== 4-Ureidobutyric acid ==

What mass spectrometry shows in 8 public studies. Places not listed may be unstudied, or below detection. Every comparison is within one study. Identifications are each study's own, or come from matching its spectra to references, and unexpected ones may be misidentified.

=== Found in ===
- feces (Homo sapiens) | 4 studies
- urine (Homo sapiens) | 3 studies
- feces (Felis catus) | 1 study
- supragingival dental plaque (microbial community with Homo sapiens) | 1 study